# Pentonic acid

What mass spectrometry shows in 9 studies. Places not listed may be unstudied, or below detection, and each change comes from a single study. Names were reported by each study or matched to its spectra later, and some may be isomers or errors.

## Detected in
blood plasma (Homo sapiens) | 2 studies
blood serum (Homo sapiens) | 1 study
urine (Homo sapiens) | 1 study
feces (Homo sapiens) | 1 study
skeletal muscle (Mus musculus) | 1 study
cecal content (Rattus norvegicus) | 1 study
blood serum (Rattus norvegicus) | 1 study
heart (Sus scrofa) | 1 study
grain (Triticum aestivum) | 1 study